Isoxanthopterin

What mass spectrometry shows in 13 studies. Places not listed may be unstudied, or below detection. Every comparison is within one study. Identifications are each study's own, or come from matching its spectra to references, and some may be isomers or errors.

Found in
  head (Drosophila melanogaster)	2 studies
  urine (Homo sapiens)	2 studies
  salivary gland (Aedes aegypti)	1 study
  skin (Ahaetulla prasina)	1 study
  brain (Apis mellifera)	1 study
  hindgut (Apis mellifera)	1 study
  abdomen (Apis mellifera)	1 study
  whole organism (Bombyx mori)	1 study
  whole larva (Bombyx mori)	1 study
  carcass (Drosophila melanogaster)	1 study
  whole body (Drosophila melanogaster)	1 study
  breast milk (Homo sapiens)	1 study